## Isohyodeoxycholic acid

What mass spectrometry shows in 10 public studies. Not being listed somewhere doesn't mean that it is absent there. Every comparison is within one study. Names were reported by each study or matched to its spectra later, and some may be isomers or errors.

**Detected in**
• feces (Homo sapiens) [2 studies]
• feces (Mus musculus) [2 studies]
• feces (Felis catus) [1 study]
• blood serum (Homo sapiens) [1 study]
• cecal contents (Mus musculus) [1 study]
• feces (Rattus norvegicus) [1 study]
• ileal contents (Rattus norvegicus) [1 study]
• cecal content (Rattus norvegicus) [1 study]
• blood serum (Sus scrofa) [1 study]

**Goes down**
• antibiotic treatment vs untreated — feces of female C57BL/6J mice — quantified only in control (n=8)